**Metabolites of cultured mouse chondrocytes (positive-ion LC-MS)**

Mouse chondrocytes grown in culture were extracted with cold methanol and their small molecules surveyed by untargeted liquid chromatography–mass spectrometry in positive-ion mode. They serve as untreated controls, without added mitochondria, in work on how osteocyte mitochondria transferred to cartilage cells promote inflammation in osteoarthritis.

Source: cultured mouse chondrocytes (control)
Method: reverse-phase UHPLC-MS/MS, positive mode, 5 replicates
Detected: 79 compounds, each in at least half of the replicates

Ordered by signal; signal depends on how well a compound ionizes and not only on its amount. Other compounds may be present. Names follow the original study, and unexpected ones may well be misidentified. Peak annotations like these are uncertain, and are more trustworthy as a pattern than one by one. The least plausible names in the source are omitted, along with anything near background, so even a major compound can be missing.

Phenylalanine
Adenine
Spermidine
Tryptophan
Creatine
Glutathione disulfide
Hypoxanthine
Nicotinamide
Adenosine
Valine
MG 18:1
PC 18:0_18:1
MG 16:0
Proline
Guanine
Glutamic acid
Inosine
Pantothenic acid
Glutamine
Guanosine
Pyroglutamic acid
Uracil
Spermine
Carnitine
SM 16:0;O2/18:0
5'-Methylthioadenosine
Citrulline
Nicotinic acid
Ala-Ile
Pyridoxine
CAR 2:0
Xanthine
Cytidine
Leu-Pro
LPC 20:4
Threonine
Phosphocreatine
Docosapentaenoic acid
Ala-Val
Riboflavin
Creatinine
Gly-Leu
Ala-Tyr
Phosphocholine
Leu-Ala
ADP
Val-Pro
Ribulose 5-phosphate
Gly-Val
Arginine
CMP
Glucose 1-phosphate
NAD+
UMP
Gly-Tyr
Taurine
Asp-Phe
ADP-ribose
CAR 16:0
Pro-Hyp
FMN
Phe-Pro
Methionine
Thiamine
Glutathione
N-Acetylneuraminic acid
Phosphoenolpyruvic acid
CAR 16:1
UDP-N-acetylgalactosamine
1-Methyladenosine
LPE 20:3
Folic acid
N-Acetylglutamic acid
CAR 18:1
Stearoyl ethanolamide
Palmitoylethanolamide
1-Methylguanosine
Cysteine
Xanthosine

Amino acids such as phenylalanine, tryptophan and valine rank highly together with purine bases and nucleosides (adenine, hypoxanthine, adenosine), the polyamine spermidine and creatine. Glutathione disulfide is far stronger than reduced glutathione, which may partly reflect oxidation during sample handling. Vitamins such as pantothenate, nicotinamide and pyridoxine are likely taken up from the culture medium.